**Ile-Asn**

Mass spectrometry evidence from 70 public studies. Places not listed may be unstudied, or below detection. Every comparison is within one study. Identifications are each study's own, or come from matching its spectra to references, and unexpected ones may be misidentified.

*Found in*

feces (Mus musculus) | 11 studies
feces (Homo sapiens) | 4 studies
colon contents (Mus musculus) | 4 studies
saliva (Homo sapiens) | 2 studies
cultured cells (Klebsiella pneumoniae) | 2 studies
tumor-associated macrophages (Mus musculus) | 2 studies
cecal contents (Mus musculus) | 2 studies
liver (Mus musculus) | 2 studies
salivary gland (Aedes aegypti) | 1 study
cultured cells (Aeromonas veronii) | 1 study
feces (Andrias davidianus) | 1 study
whole body (Anopheles coluzzii with Plasmodium falciparum) | 1 study
abdomen (Apis mellifera) | 1 study
whole plant (Arabidopsis thaliana) | 1 study
leaf (Arabidopsis thaliana) | 1 study
leaf (Arabidopsis thaliana with Pseudomonas syringae) | 1 study
fruiting body (Auricularia heimuer) | 1 study
rumen fluid (Bos taurus) | 1 study
jejunal contents (Bos taurus) | 1 study
leaf (Camellia sinensis) | 1 study
rumen fluid (Capra hircus) | 1 study
seed (Chenopodium album) | 1 study
seed (Chenopodium formosanum) | 1 study
seed (Chenopodium quinoa) | 1 study
pistil (Clematis) | 1 study
intestine (Ctenopharyngodon idella) | 1 study
root (Cucurbita pepo) | 1 study
cecal contents (Gallus gallus) | 1 study
cecum (Gallus gallus) | 1 study
jejunal contents (Gallus gallus) | 1 study
leaf (Ginkgo biloba) | 1 study
HEK293 cells (Homo sapiens) | 1 study
skin fibroblasts (Homo sapiens) | 1 study
A2780/DDP cells (Homo sapiens) | 1 study
blood serum (Mus musculus) | 1 study
hepatocellular carcinoma (Mus musculus) | 1 study
intestinal contents (Mus musculus) | 1 study
intestinal contents (Mus musculus with Escherichia coli) | 1 study
cultured cells (Nostoc sp.) | 1 study
longissimus dorsi muscle (Oryctolagus cuniculus) | 1 study
feces (Ovis aries) | 1 study
rhizome (Paris fargesii) | 1 study
rhizome (Paris forrestii) | 1 study
rhizome (Paris polyphylla var. yunnanensis) | 1 study
feces (Rattus norvegicus) | 1 study
cultured cells (Salmonella enterica) | 1 study
intestine (Seriola dumerili) | 1 study
fruit (Solanum lycopersicum) | 1 study
cultured cells (Streptomyces virginiae) | 1 study
pasture forage (microbial community) | 1 study
fermented vegetable (microbial community with Brassica napus with Allium chrysanthum) | 1 study

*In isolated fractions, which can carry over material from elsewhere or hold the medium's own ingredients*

cultured cells, extracellular vesicles (Alicyclobacillus acidoterrestris) | 1 study
cell suspension culture, soluble fraction (Arabidopsis thaliana) | 1 study
culture medium (Enterobacter ludwigii) | 1 study
cultured cells, culture medium (Enterococcus faecium) | 1 study
cultured cells, culture medium (Lacticaseibacillus rhamnosus) | 1 study

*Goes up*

high-fat diet vs normal chow, both under normal light/dark cycle [cecal contents of male C57BL/6J mice]: 4.2× (n=6)
confrontation culture with fungal pathogen vs KH13 grown alone [mycelium of Streptomyces strain KH13 (Streptomyces virginiae) scraped from CPDA plates]: 1.9× (n=3)
fermentation day 5 vs day 0 [Huang Suan fermented vegetable made from young rapeseed pods and Allium chrysanthum]: 2.6× (n=3)
fermentation day 10 vs day 0 [Huang Suan fermented vegetable made from young rapeseed pods and Allium chrysanthum]: 1.8× (n=3)
fermentation day 15 vs day 0 [Huang Suan fermented vegetable made from young rapeseed pods and Allium chrysanthum]: 1.8× (n=3)
fermentation day 20 vs day 0 [Huang Suan fermented vegetable made from young rapeseed pods and Allium chrysanthum]: 1.6× (n=3)
200 mM NaCl vs water (1 day) [roots of Cucurbita pepo cv. Xinhu 105 seedlings]: 1.5× (n=3)